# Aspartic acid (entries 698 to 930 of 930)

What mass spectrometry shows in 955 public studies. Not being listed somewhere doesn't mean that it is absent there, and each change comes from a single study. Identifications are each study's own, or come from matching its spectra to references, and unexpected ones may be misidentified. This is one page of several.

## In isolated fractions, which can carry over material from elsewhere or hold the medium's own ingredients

cultured cells, culture medium (Thalassiosira pseudonana with Polaribacter dokdonensis) | 1 study
cultured cells, culture medium (Trypanosoma congolense) | 1 study
culture medium (Trypanosoma congolense) | 1 study
seawater, dissolved fraction (microbial community) | 1 study
synthetic bacterial community culture, culture medium (microbial community) | 1 study
seawater, dissolved metabolites (microbial community) | 1 study
biological soil crust, soil water (microbial community) | 1 study
coral reef seawater, dissolved organic matter (microbial community) | 1 study

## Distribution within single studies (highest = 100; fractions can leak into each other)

Vitex negundo: flower 100, stem 68, leaf 19
Vitex negundo: flower 100, stem 36, leaf 5
Homo sapiens: red blood cells 100, blood 63, blood plasma 21
Homo sapiens: red blood cells 100, blood 64, blood plasma 17

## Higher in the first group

10 mM lactic acid vs control medium (12 days), in human T cells expanded in culture from peripheral blood mononuclear cells after anti-CD3/CD28 activation: 1.5× (n=4)
5+3 chemotherapy (cytarabine plus doxorubicin) vs vehicle, in MLL-AF9 leukemia cells sorted from bone marrow of engrafted C57BL/6J mice: 2.8× (n=5)
thoracic aortic aneurysm vs non-diseased aorta, in surgically resected human ascending aorta tissue: 1.6× (n=21)
Nitroproston vs saline vehicle, 8 min after i.v. injection, in blood plasma of Chinchilla rabbits: 4.9× (n=6)
Nitroproston vs saline vehicle, 18 min after i.v. injection, in blood plasma of Chinchilla rabbits: 3.5× (n=6)
Nitroproston vs saline vehicle, 24 min after i.v. injection, in blood plasma of Chinchilla rabbits: 3× (n=6)
total flavonoids of Rhizoma Drynariae (67.5 mg/kg/d) vs untreated, both ovariectomized, in blood serum of female Sprague-Dawley rats: 1.6× (n=8)
chronic kidney disease vs healthy, in human serum: 6× (n=9)
acoziborole-resistant vs wild type, both with acoziborole, in cultured bloodstream-form Trypanosoma brucei Lister 427 cells: 1.5× (n=4)
IFN-γ (overnight) vs unstimulated, in bone marrow-derived macrophages from male C57BL/6 mice, differentiated with L929-conditioned medium: 1.9× (n=4)
expansion stage (115 days) vs initiation stage (70 days), in bulbils of field-grown Tiegun yam (Dioscorea polystachya): 1.7× (n=6)
200 µM resveratrol (4 h) vs untreated, in myotubes differentiated in culture from mouse C2C12 myoblasts: 1.7× (n=3)
isoniazid-resistant katG mutant vs drug-susceptible parent, in Mycobacterium tuberculosis mc2 6206 (avirulent H37Rv ΔpanCD ΔleuCD) cells grown in 7H9 medium: 2.8× (n=6)
saline-alkali stress (pH 8.5, 0.5% NaCl) vs normal medium, in colonies of Bacillus siamensis BT-9-1 grown on YM agar: 1.8× (n=3)
day 6 stationary phase vs exponential growth, control, in Saccharomyces cerevisiae cells expressing analog-sensitive PKA: 21× (n=4)
ASN2 deletion vs wild type, both 3 h in DMEM, in Candida glabrata cells incubated in DMEM: 1.5× (n=6)
high light vs normal light, wild type, in Chlamydomonas reinhardtii cells: 7.7× (n=4)
high light vs normal light, vip1-1 mutant, in Chlamydomonas reinhardtii cells: 5.9× (n=4)
nitrogen stress vs nutrient replete, in cultured cells of the raphidophyte Heterosigma akashiwo CCMP2393: 2.3× (n=3)
nitrogen stress vs nutrient replete, in cultured cells of the haptophyte Prymnesium (Chrysochromulina) polylepis CCMP1757: 3.3× (n=3)
spxB lctO double mutant vs wild type, in Streptococcus pneumoniae D39 cells grown in chemically defined medium: 2.1× (n=6)
0.1% toluene shock (60 min) vs no toluene, in efflux pump mutants, in Pseudomonas putida DOT-T1E efflux pump mutant cells (DOT-T1E-PS28 and DOT-T1E-18, pooled) grown in LB medium: 2.1× (n=8)
toluene vapour pre-exposure plus 0.1% toluene shock (60 min) vs no toluene, in efflux pump mutants, in Pseudomonas putida DOT-T1E efflux pump mutant cells (DOT-T1E-PS28 and DOT-T1E-18, pooled) grown in LB medium: 1.9× (n=8)
acetate vs glucose as carbon source, in Escherichia coli K-12 cells grown in shake flasks: 1.7× (n=3)
fumarate vs glucose as carbon source, in Escherichia coli K-12 cells grown in shake flasks: 3.6× (n=3)
succinate vs glucose as carbon source, in Escherichia coli K-12 cells grown in shake flasks: 2.6× (n=3)
xylose vs glucose as carbon source, in Escherichia coli K-12 cells grown in shake flasks: 1.6× (n=3)
micrococcin P1 plasmid pD4-19 vs plasmid-free, in Staphylococcus aureus RN4220 cells grown 5 h in basic medium: 2.2× (n=3)
UV-B for 0.5 h vs control light at 0.5 h, in Mesotaenium endlicherianum SAG 12.97 cells grown on solid medium: 1.6× (n=3)
elevated temperature vs ambient, inferior spikelets at 15 days after flowering, in dehulled developing grains from inferior spikelets of field-grown rice: 1.6× (n=6)
elevated temperature vs ambient, superior spikelets at 15 days after flowering, in dehulled developing grains from superior spikelets of field-grown rice: 2.4× (n=6)
50 vs 30 days after pollination, in embryos of developing Juglans mandshurica fruit: 2.1× (n=3)
maternal AgTL2 knockdown vs dsGFP control, embryos at 36-38 h after laying, in embryos laid by blood-fed Anopheles gambiae females: 2.6× (n=3)
control purified diet vs chow, in feces of mice: 2.5× (n=5)
non-absorbable antibiotics vs saline, both after total lung irradiation, in feces of mice: 3× (n=6)
doxorubicin (5 mg/kg weekly, 5 weeks) vs saline, in feces of male C57BL/6 mice: 2.7× (n=8)
DSS-induced colitis vs untreated control, in feces of adult C57BL/6J mice: 4.9× (n=8)
wild vs captive red deer, in feces of Gansu red deer (Cervus elaphus kansuensis): 2× (n=6)
infants vs their mothers, in human feces: 2× (n=57)
inflammatory bowel disease vs healthy controls, in human feces: 2.9× (n=43)
96 h vs 0 h of Lactococcus lactis milk fermentation, in cow milk fermented by Lactococcus lactis kefir isolates: 2.5× (n=11)
250 vs 0 kg N/ha applied nitrogen, ADAS Rosemaund 2014, in groats of field-grown oat (Avena sativa) cultivars Balado, Gerald, Mascani and Tardis: 1.6× (n=11)
280 vs 0 kg N/ha applied nitrogen, ADAS Rosemaund 2015, in groats of field-grown oat (Avena sativa) cultivars Balado, Gerald, Mascani and Tardis: 1.6× (n=11)
Rosenbergiella nectarea mono-colonization vs germ-free, in hemolymph of third-instar Plagiodera versicolora larvae: 5.3× (n=3)
BeeCom lacking Snodgrassella vs full BeeCom, in hindguts of gnotobiotic Apis mellifera carnica worker bees: 2.5× (n=13)
glucose deprivation (14 h) vs high glucose, in human HSC-3 oral squamous cell carcinoma cells: 3.3× (n=5)
erastin vs no erastin, both in glucose-free medium (14 h), in human HSC-3 oral squamous cell carcinoma cells: 1.9× (n=5)
24 h fasting vs ad libitum feeding, in intestinal contents of male C57BL/6J mice: 4× (n=5)
noon (12:00) vs night (2:00) sampling, in planktonic microbiome from Lake Taihu surface water collected on 0.7 µm glass-fibre filters: 1.6× (n=4)
Zymoseptoria tritici inoculated vs mock-inoculated, 3 days after inoculation, in third leaves of Triticum aestivum cv. Alixan plants: 1.5× (n=9)
rhamnolipid Rh-Est-C12 vs mock spray, both inoculated with Z. tritici, 5 days after treatment, in third leaves of Triticum aestivum cv. Alixan plants: 1.8× (n=9)
med25 mutant vs wild type, both 72 h after P. syringae infection, in leaves of 5-week-old Arabidopsis thaliana plants (Col-0 background): 1.8× (n=4)
northern Zhejiang vs southern Fujian cultivar, both at 8 °C, in leaves of Kandelia obovata seedlings: 1.6× (n=6)
regressed-tumor residual glands vs healthy wild-type glands, in culture medium of mammary gland explants from TetO-cMYC/TetO-Neu/MMTV-rtTA model mice cultured for 8 h: 4.8× (n=3)
winter vs summer, in needles of mature Cryptomeria fortunei trees: 2.5× (n=3)
M1 polarization with LPS ± IFN-γ (12 h) vs unpolarized, in thioglycolate-elicited peritoneal macrophages of mice, adherence-purified in culture: 1.9× (n=6)
immunostaining plus FACS sorting vs directly pelleted, in thioglycollate-elicited peritoneal macrophages of 12-week-old C57BL/6 mice: 1.6× (n=5)
chemical plus bio-organic fertilizer vs chemical fertilizer alone, in roots of Nicotiana tabacum plants grown in rhizoboxes: 1.8× (n=3)
chemical plus organic fertilizer vs chemical fertilizer alone, in roots of Nicotiana tabacum plants grown in rhizoboxes: 1.8× (n=3)
200 mM NaCl vs water (1 day), in roots of Cucurbita pepo cv. Xinhu 105 seedlings: 3.1× (n=3)
prolonged 150 mM NaCl vs water, lhy-10 RNAi line, in roots of potted hybrid aspen (Populus tremula × P. tremuloides) plants: 3.6× (n=4)
prolonged 150 mM NaCl vs water, prr7-5 RNAi line, in roots of potted hybrid aspen (Populus tremula × P. tremuloides) plants: 3.1× (n=4)
42 vs 28 days after flowering, cv. Nongken 58, in developing grains of Oryza sativa japonica cv. Nongken 58: 1.7× (n=4)
japonica cv. Nipponbare vs indica cv. 9311, both at 14 days after flowering, in developing grains of Oryza sativa japonica cv. Nipponbare vs developing grains of Oryza sativa indica cv. 9311: 3.2× (n=4)
27 h vs 15 h imbibition, Col seeds, in non-dormant imbibed seeds of Arabidopsis thaliana: 2× (n=3)
cultivar Hopi Red Dye vs Golden Giant, in mature grains of Amaranthus cruentus: 1.8× (n=3)
gonadotropin-treated idiopathic hypogonadotropic hypogonadism vs healthy, in seminal plasma of men: 2.5× (n=13)
gradual NaCl stress up to 150 mM vs control, in shoots of Lotus japonicus MG-20 plants: 8.8× (n=6)
gradual NaCl up to 150 mM vs no added salt, in shoots of Lotus japonicus MG-20 plants: 5× (n=6)
gradual acclimation to 50 mM NaCl vs no salt, in shoots of 28-day-old soil-grown Lotus japonicus Gifu plants: 3.2× (n=7)
25 mM NaCl from germination vs no salt, in shoots of 28-day-old soil-grown Lotus japonicus Gifu plants: 2.7× (n=6)
sonication 30 min at 20 °C vs no sonication, in tempe made from Glycine max soybeans fermented with a Rhizopus starter: 13× (n=3)
sonication 45 min at 20 °C vs no sonication, in tempe made from Glycine max soybeans fermented with a Rhizopus starter: 2.9× (n=3)
120 vs 90 days after planting, in tubers of 'Tiegun' yam (Dioscorea polystachya): 1.7× (n=6)
150 vs 90 days after planting, in tubers of 'Tiegun' yam (Dioscorea polystachya): 2× (n=6)
180 vs 90 days after planting, in tubers of 'Tiegun' yam (Dioscorea polystachya): 1.5× (n=6)
chronic kidney disease vs healthy, in human urine: 2.9× (n=9)
cigarette smoke exposure vs none, 2 weeks, in urine of Sprague-Dawley rats: 2.2× (n=10)
TCDD 3 µg/kg vs sesame oil vehicle (every 4 days, day 26), in urine of female C57BL/6 mice: 3.9× (n=5)
TCDD 30 µg/kg vs sesame oil vehicle (every 4 days, day 26), in urine of female C57BL/6 mice: 3.5× (n=4)
1 µM coronatine from day 0 vs untreated, harvested on day 27, in whole plants of Lemna paucicostata (Lemna aequinoctialis) grown in liquid half-strength MS medium: 1.6× (n=4)
1 µM coronatine from day 23 vs untreated, harvested on day 27, in whole plants of Lemna paucicostata (Lemna aequinoctialis) grown in liquid half-strength MS medium: 1.5× (n=4)
1 µM coronatine from day 0 vs untreated, harvested on day 32, in whole plants of Lemna paucicostata (Lemna aequinoctialis) grown in liquid half-strength MS medium: 1.6× (n=4)

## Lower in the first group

cisplatin (10 µM, 24 h) vs control, in cisplatin-resistant human A2780/DDP ovarian cancer cells: 3.2× (n=3)
forskolin (1 µM, days 5–6 of differentiation) vs untreated, in serum-free medium conditioned for 24 h on white adipocytes differentiated in culture from adipose stromal vascular cells of C57BL/6J mice: 2.7× (n=3)
stationary phase vs exponential phase, axenic amastigotes, in axenic amastigotes of Leishmania lainsoni EGFP clone: 4.9× (n=4)
58 h vs 10 h fasting, in blood plasma of healthy young human volunteers: 2.4× (n=4)
A. muciniphila and L. johnsonii extracellular vesicles vs none, both with ochratoxin A, in blood serum of male C57BL/6 mice: 1.9× (n=6)
ketogenic diet vs chow, at baseline (0 h), in blood serum of mice: 1.8× (n=5)
ApcMin/+ vs wild type, both on a high-fat diet, in blood serum of male mice on a 60% high-fat diet: 2× (n=6)
diabetic kidney disease vs controls, in fasting blood serum from adults: 2.1× (n=8)
carbapenem-susceptible K. pneumoniae sepsis vs culture-negative sepsis, in serum of adult sepsis patients: 1.6× (n=15)
critical vs asymptomatic COVID-19, in serum of adult COVID-19 patients without major comorbidities: 8.9× (n=5)
fatal vs asymptomatic COVID-19, in serum of adult COVID-19 patients without major comorbidities: 6.3× (n=16)
summer heat stress vs normal conditions, growing heifers, in blood serum of Holstein dairy cattle: 1.6× (n=6)
heifers vs growing heifers, both under normal conditions, in blood serum of Holstein dairy cattle: 2× (n=6)
Coxsackievirus A6 infection (3 dpi) vs uninfected, in brain of ICR mice: 1.8× (n=6)
Coxsackievirus A6 infection (5 dpi) vs uninfected, in brain of ICR mice: 1.7× (n=6)
middle cerebral artery occlusion stroke vs sham surgery, in brain of rats: 1.7× (n=6)
96 h after activation vs naive (0 h), in splenic CD8+ T cells from 8-week-old C57BL/6J mice, cultured in vitro: 4.7× (n=3)
14-day nutrient starvation vs 24 h growth, vip1-1 mutant, in Chlamydomonas reinhardtii cells: 7× (n=5)
vip1-1 mutant vs wild type, both after 14-day nutrient starvation, in Chlamydomonas reinhardtii cells: 3.1× (n=5)
5% NaCl vs no added NaCl, in Brevibacterium epidermidis TRM83610 cells grown 6 days in fermentation medium: 9.2× (n=3)
10% NaCl vs no added NaCl, in Brevibacterium epidermidis TRM83610 cells grown 6 days in fermentation medium: 16× (n=3)
15% NaCl vs no added NaCl, in Brevibacterium epidermidis TRM83610 cells grown 6 days in fermentation medium: 20× (n=3)
80 µmol/L gadolinium (8 days) vs normal medium, in Euglena gracilis cultured cells: 6.8× (n=3)
phage-resistant mutant WRP vs wild type, in enterotoxigenic Escherichia coli (ETEC) cells grown 18 h in LB medium: 2.2× (n=6)
vip1-1 mutant vs wild type, normal light, in Chlamydomonas reinhardtii cells: 1.5× (n=4)
vip1-1 mutant vs wild type, both under high light, in Chlamydomonas reinhardtii cells: 2.2× (n=4)
15 ppt vs 1 ppt salinity, both with 100 µg/L norfloxacin, in cells of the halotolerant microalga Chlorella sp. AMC-2 grown in synthetic aquaculture wastewater with 100 µg/L norfloxacin: 2.2× (n=3)
Sphingomonas paucimobilis-conditioned vs uninoculated LB medium, in LB broth culture supernatant for Sphingomonas paucimobilis: 2.4× (n=3)
atg1Δ vs ATG1-complemented, 72 h after inoculation, in Candida albicans cells grown in YPD batch culture: 1.6× (n=3)
pooled human serum (2 h) vs RPMI 1640 medium, strain AJ218, in cells of Klebsiella pneumoniae clinical isolate AJ218: 2.5× (n=6)
RPMI + galactose vs RPMI + glucose, in cells of Streptococcus pneumoniae blood isolate 180/15 (serotype 3): 1.7× (n=6)
stationary phase (1 d) vs exponential phase, on glucose, in Escherichia coli K-12 cells grown in shake flasks: 5.4× (n=3)
stationary phase (3 d) vs exponential phase, on glucose, in Escherichia coli K-12 cells grown in shake flasks: 4.7× (n=3)
adapted citZ mutant vs initial transformant, both carrying pD4-19, in Staphylococcus aureus RN4220 cells grown 5 h in basic medium: 4.6× (n=3)
30 min nitrogen starvation vs before starvation, in wild-type Schizosaccharomyces pombe 972 h- cells grown in EMM2 medium: 3.3× (n=3)
60 min nitrogen starvation vs before starvation, in wild-type Schizosaccharomyces pombe 972 h- cells grown in EMM2 medium: 10× (n=3)
live P. distasonis culture vs heat-killed inoculum (24 h in BHI), in BHI culture supernatant of Parabacteroides distasonis NSP007: 2.6× (n=3)
growth rate 0.2/h vs 0.1/h, both phosphate-limited, in Saccharomyces cerevisiae FY1679 cells from chemostat cultures: 3.7× (n=3)
growth rate 0.2/h vs 0.1/h, both sulphate-limited, in Saccharomyces cerevisiae FY1679 cells from chemostat cultures: 1.7× (n=3)
E. coli-conditioned vs fresh DMEM/F12 medium, in DMEM/F12 culture medium: 11× (n=5)
spent by co-culture biofilm vs fresh medium, in biofilm culture medium of 50% fetal bovine serum: 6.4× (n=6)
90 vs 30 days after pollination, in embryos of developing Juglans mandshurica fruit: 4.5× (n=3)
36-38 h vs 4-6 h after laying, dsGFP control embryos, in embryos laid by blood-fed Anopheles gambiae females: 2.2× (n=3)
ketogenic diet vs control purified diet, in feces of mice: 5.9× (n=5)
1% mucin in drinking water (1 month) vs normal water, in feces of male C57BL/6N mice: 1.9× (n=5)
capsaicin (4 weeks) vs placebo, in feces of specific pathogen-free mice: 3.4× (n=6)
preventive D-lactate-free probiotic vs none, both with DSS colitis, in feces of adult C57BL/6J mice: 1.5× (n=10)
therapeutic D-lactate-free probiotic vs none, both with DSS colitis, in feces of adult C57BL/6J mice: 1.6× (n=10)
bacterial colonization vs germ-free, at 9 weeks, in feces of gnotobiotic C57BL/6J mice: 2.6× (n=4)
bacteria plus yeast colonization vs germ-free, at 9 weeks, in feces of gnotobiotic C57BL/6J mice: 2.1× (n=4)
bacteria plus yeasts vs yeasts alone, at 4 weeks, in feces of gnotobiotic C57BL/6J mice: 1.9× (n=3)
hypoxic-ischemic brain damage vs sham surgery, both given saline, in colonic and rectal feces of neonatal Wistar rats: 2.2× (n=6)
sodium butyrate vs saline for 2 weeks, both after hypoxic-ischemic brain damage, in colonic and rectal feces of neonatal Wistar rats: 2.8× (n=6)
anemia of chronic renal failure vs healthy controls, in feces of adults: 2.3× (n=20)
2.5 mM metformin vs untreated (48 h), both in 5 mM glucose, in human HepG2 hepatocellular carcinoma cells: 8× (n=6)
2.5 mM metformin vs untreated (12 h), both without glucose, in human HepG2 hepatocellular carcinoma cells: 8.2× (n=6)
colonized with full BeeCom vs microbiota-deprived, in hindguts of gnotobiotic Apis mellifera carnica worker bees: 4.5× (n=10)
loquat honey vs loquat nectar, in mature loquat (Eriobotrya japonica) honey made by honey bees vs floral nectar of loquat (Eriobotrya japonica): 2.8× (n=3)
12 h kefir fermentation vs unfermented milk (0 h), in whey of UHT cow milk fermented with kefir grains at 25 °C: 1.6× (n=4)
ccRCC tumour vs adjacent normal kidney, in surgically resected human kidney tissue from clear cell renal cell carcinoma patients: 1.6× (n=11)
unilateral ureteral obstruction (14 days) vs sham, proximal tubule Insig1 knockout, in left kidneys of male C57BL/6J mice: 2.6× (n=5)
Streptococcus pneumoniae hindbrain infection (24 h) vs mock injection, in whole zebrafish (Danio rerio) larvae at 3 dpf: 1.5× (n=12)
ecotype GS2 vs ecotype GS1, both with normal potassium, in leaves of wild soybean (Glycine soja) seedlings: 1.9× (n=4)
ecotype GS2 vs ecotype GS1, both under low potassium stress, in leaves of wild soybean (Glycine soja) seedlings: 2.7× (n=4)
elevated temperature vs ambient, 30 days after flowering, in leaves of field-grown rice during grain filling: 1.8× (n=6)
virulent Psm ES4326 vs mock infiltration (48 h), local leaves, in infiltrated local rosette leaves of 4-5-week-old Arabidopsis thaliana Col-0 plants: 1.7× (n=6)
esca scorched vs chlorotic leaves, in leaves of field-grown Vitis vinifera 'Malvasia Fina' vines: 1.6× (n=6)
enolase (los2) mutant vs wild type, in mature rosette leaves of 35-day-old Arabidopsis thaliana Col-0 plants grown in short days: 3.1× (n=6)
stepwise acclimation to 75 mM NaCl vs no added salt, in rosette leaves of soil-grown Arabidopsis thaliana Col-0 plants: 1.7× (n=6)
P. infestans 96 hpi vs before inoculation, susceptible cultivar Favorita, in leaves of potato (Solanum tuberosum) plantlets: 2.3× (n=6)
P. infestans 96 hpi vs before inoculation, resistant cultivar Ziyun No.1, in leaves of potato (Solanum tuberosum) plantlets: 2.2× (n=6)
P. syringae DC3000 vs mock (72 h), wild type Col-0, in leaves of 5-week-old Arabidopsis thaliana plants (Col-0 background): 1.7× (n=4)
P. syringae DC3000 vs mock (72 h), med16 mutant, in leaves of 5-week-old Arabidopsis thaliana plants (Col-0 background): 2.2× (n=4)
P. syringae DC3000 vs mock (72 h), med18 mutant, in leaves of 5-week-old Arabidopsis thaliana plants (Col-0 background): 1.9× (n=4)
P. syringae DC3000 vs mock (72 h), cdk8 mutant, in leaves of 5-week-old Arabidopsis thaliana plants (Col-0 background): 3.2× (n=4); this study has 3 more such comparisons
fruiting vs vegetative stage (leaf), in leaves of Peucedanum praeruptorum plants: 5× (n=3)
56 days (pod filling) vs 42 days (flowering), uninoculated, in youngest fully developed leaves of pea (Pisum sativum cv. Finale) plants grown under phosphate deficiency: 2× (n=6)
freezing at -4 °C vs 8 °C, Fujian cultivar, in leaves of Kandelia obovata seedlings: 5.3× (n=6)
freezing at -4 °C vs 8 °C, Zhejiang cultivar, in leaves of Kandelia obovata seedlings: 61× (n=6)
northern Zhejiang vs southern Fujian cultivar, both frozen at -4 °C, in leaves of Kandelia obovata seedlings: 5.2× (n=6)
embryonic day 19.5 vs 15.5, in liver of mouse embryos in late gestation: 3.3× (n=6)
high-fat diet vs control diet (17 weeks), Klb floxed mice, in liver of mice: 2.2× (n=6)
residual (oncogenes induced then withdrawn) vs normal (never induced), in 3D organoids grown from primary mammary epithelial cells of TetO-cMYC/TetO-Neu/MMTV-rtTA mice: 2.9× (n=14)
tumor (oncogenes induced) vs normal (never induced), in spent culture medium of 3D organoids grown from primary mammary epithelial cells of TetO-cMYC/TetO-Neu/MMTV-rtTA mice: 1.6× (n=4)
residual (oncogenes induced then withdrawn) vs normal (never induced), in spent culture medium of 3D organoids grown from primary mammary epithelial cells of TetO-cMYC/TetO-Neu/MMTV-rtTA mice: 3.4× (n=4)
MMD knockout vs non-targeting control, in human OVCAR-8 ovarian carcinoma cells: 1.7× (n=3)
IACS-010759 vs untreated, IACS-resistant PDX, in xenografts in Swiss nude mice of an IACS-010759-resistant patient-derived ER+ breast cancer bone metastasis model: 1.8× (n=6)
LPS (100 ng/ml, 24 h) vs untreated, in polar metabolite extracts of mouse RAW 264.7 macrophage cells: 14× (n=3)
Paris polyphylla var. chinensis vs var. yunnanensis, in rhizomes of 4-year-old field-grown Paris polyphylla var. chinensis plants vs rhizomes of 4-year-old field-grown Paris polyphylla var. yunnanensis plants: 3.3× (n=10)
hydrogen-rich water vs water (1 day), in roots of Cucurbita pepo cv. Xinhu 105 seedlings: 1.6× (n=3)
hydrogen-rich water vs water, both with 200 mM NaCl (1 day), in roots of Cucurbita pepo cv. Xinhu 105 seedlings: 2.9× (n=3)
6 days of water withholding vs well watered, BRL3 overexpressor, in roots of 4-week-old soil-grown Arabidopsis thaliana plants: 1.6× (n=4)
high-protein low-oil substitution line vs Suinong14, in roots of Glycine max plants at 85 days: 2.9× (n=6)
L. salivarius KS1018 1.5 × 10^9 CFU/day (56 days) vs no probiotic, in rumen fluid of male Hu lambs: 1.7× (n=7)
14 vs 7 days after flowering, cv. 9311, in developing grains of Oryza sativa indica cv. 9311: 12× (n=4)
14 vs 7 days after flowering, cv. Nipponbare, in developing grains of Oryza sativa japonica cv. Nipponbare: 2.6× (n=3)
14 vs 7 days after flowering, cv. Nongken 58, in developing grains of Oryza sativa japonica cv. Nongken 58: 3.2× (n=4)
14 vs 7 days after flowering, cv. Qingfengai, in developing grains of Oryza sativa indica cv. Qingfengai: 4.2× (n=4)
low-protein high-oil substitution line vs Suinong14, in seeds of Glycine max at late maturity (100 days): 5.6× (n=6)
ahp2,3,5 triple mutant vs wild type, without NaCl, in whole 11-day-old Arabidopsis thaliana seedlings grown on agar plates: 3.9× (n=3)
arr1,10,12 triple mutant vs wild type, without NaCl, in whole 11-day-old Arabidopsis thaliana seedlings grown on agar plates: 3.8× (n=3)
2-day recovery after heat vs unstressed control, in whole 11-day-old Arabidopsis thaliana Col-0 seedlings grown on agar plates: 3.3× (n=3)
gradual NaCl stress up to 150 mM vs control, in shoots of Lotus japonicus Gifu B-129 plants: 6.9× (n=6)
75 mM NaCl from germination vs no salt, in shoots of 28-day-old soil-grown Lotus japonicus Gifu plants: 4× (n=5)
50 mM NaCl from day 8 vs no salt, in shoots of soil-grown Lotus japonicus Gifu plants at 28 days: 2.4× (n=6)
NaCl stepwise to 100 mM vs no salt, in shoots of soil-grown Lotus japonicus Gifu plants at 28 days: 3.7× (n=6)
NaCl stepwise to 150 mM vs no salt, in shoots of soil-grown Lotus japonicus Gifu plants at 28 days: 11× (n=6)
50 mM NaCl from germination vs no salt, in shoots of soil-grown Lotus japonicus Gifu plants at 28 days: 6.6× (n=6)
75 mM NaCl from germination vs no salt, in shoots of soil-grown Lotus japonicus Gifu plants at 28 days: 4.9× (n=4)
salt stress then 3-day recovery vs no salt, in shoots of hydroponically grown peanut (Arachis hypogaea cv. Luhua 14) seedlings: 2.4× (n=6)
Lactobacillus crispatus transwell co-culture (48 h) vs no bacteria, in human SiHa cervical cancer cells: 2.2× (n=8)
high-fat diet vs standard diet, NQO1 transgenic, in skeletal muscle of adult male C57BL/6J mice: 1.7× (n=5)
acute wound edge day 1 vs unwounded skin, in skin biopsies from the lower leg of older human adults: 1.6× (n=13)
acute wound edge day 7 vs unwounded skin, in skin biopsies from the lower leg of older human adults: 1.7× (n=13)
fruiting vs vegetative stage (stem), in stems of Peucedanum praeruptorum plants: 3.5× (n=3)
Giardiavirus-infected vs GLV-free WB trophozoites, in Giardia duodenalis trophozoites: 2.9× (n=3)
late-maturing CE3027 vs early-maturing CE3130, both not grafted, in tubers of greenhouse-grown diploid potato lines: 1.9× (n=5)
Acetobacter fabarum vs mock inoculation of L. lactis spent whey (72 h), in filter-sterilized spent whey from cow milk fermented by Lactococcus lactis kefir isolates: 1.9× (n=12)
Acetobacter ghanensis vs mock inoculation of L. lactis spent whey (72 h), in filter-sterilized spent whey from cow milk fermented by Lactococcus lactis kefir isolates: 1.7× (n=12)
Acetobacter fabarum vs mock inoculation of L. lactis spent whey (24 h), in filter-sterilized spent whey from cow milk fermented by Lactococcus lactis kefir isolates: 1.8× (n=12)
Acetobacter ghanensis vs mock inoculation of L. lactis spent whey (24 h), in filter-sterilized spent whey from cow milk fermented by Lactococcus lactis kefir isolates: 1.7× (n=12)
Acetobacter fabarum growth (72 h) vs mock incubation (72 h), in sterile-filtered whey from cow milk fermented 72 h by Lactococcus lactis: 2.8× (n=3)
Acetobacter fabarum 24 h vs 0 h, in sterile-filtered whey from cow milk fermented 72 h by Lactococcus lactis: 1.6× (n=3)
sin-3 mutant vs wild type, in whole young adult Caenorhabditis elegans: 1.5× (n=7)

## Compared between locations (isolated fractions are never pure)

plasma vs whole blood, in Homo sapiens: 4.9× lower (n=4)
bone marrow plasma vs blood plasma, time point 1, in Macaca mulatta: 3.9× higher (n=4)
bone marrow plasma vs peripheral blood plasma, in plasma from macaques inoculated with Plasmodium knowlesi sporozoites: 4.2× higher (n=47)
flower vs leaf, in Vitex negundo: 4.7× higher (n=3)
induced renal tubular epithelial cells vs the embryonic fibroblasts they were reprogrammed from, both untreated, in Mus musculus: 2.9× lower (n=3)
induced renal tubular epithelial cells vs mIMCD-3 cells, both untreated, in Mus musculus: 6.2× lower (n=3)
leaf vs fine root, in Arrhenatherum elatius: 5.8× higher (n=24)
liver vs dorsal skin, both after ethanol alone, in Mus musculus: 1.7× higher (n=3)
red blood cells vs plasma, after 10 h fasting, in Homo sapiens: 11× higher (n=4)
red blood cells vs plasma, in Homo sapiens: 2.3× higher (n=3)
red blood cell fraction vs plasma, in Homo sapiens: 6.2× higher (n=4)
root vs leaf, vegetative stage, in Peucedanum praeruptorum: 12× higher (n=3)
stem vs leaf, in Vitex negundo: 3.8× higher (n=3)
stem vs leaf, vegetative stage, in Peucedanum praeruptorum: 8.4× higher (n=3)